Xylem sap metabolites of Populus × canescens at low versus medium ammonium supply

Greenhouse-grown hybrid poplars (Populus tremula × P. alba, clone INRA 717-1B4) were pretreated with ammonium as their nitrogen source. They then received 0.4 mM or 2.0 mM ammonium chloride for three weeks. Xylem sap was collected over four hours from stumps by natural root pressure. Poplars make many nitrogen-free phenolic defence compounds, such as salicinoids and benzoate glucosides.

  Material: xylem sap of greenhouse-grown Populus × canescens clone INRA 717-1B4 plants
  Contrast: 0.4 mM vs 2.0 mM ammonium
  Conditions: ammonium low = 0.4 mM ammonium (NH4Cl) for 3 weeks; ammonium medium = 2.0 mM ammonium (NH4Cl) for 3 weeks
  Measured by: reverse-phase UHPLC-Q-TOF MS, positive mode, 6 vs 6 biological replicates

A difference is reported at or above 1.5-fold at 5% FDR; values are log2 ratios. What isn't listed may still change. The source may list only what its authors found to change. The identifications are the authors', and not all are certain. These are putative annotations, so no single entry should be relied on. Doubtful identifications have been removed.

Of 7 compounds tested, 2 were higher and 1 lower in “ammonium low” than in “ammonium medium”.

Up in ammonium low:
metabolite,log2 fold change,same direction in
Dihydroxybenzoic acid glucoside,+1.8,6/6
Ile-Val,+1.0,6/6

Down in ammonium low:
metabolite,log2 fold change,same direction in
Guanine,-1.9,5/5

A dihydroxybenzoic acid glucoside, a benzoate-derived phenolic, is more abundant in sap at the lowest ammonium supply, and guanine is less abundant. Sap from plants on low nitrate shows a similar shift, which points to an effect of nitrogen limitation and not of the nitrogen form.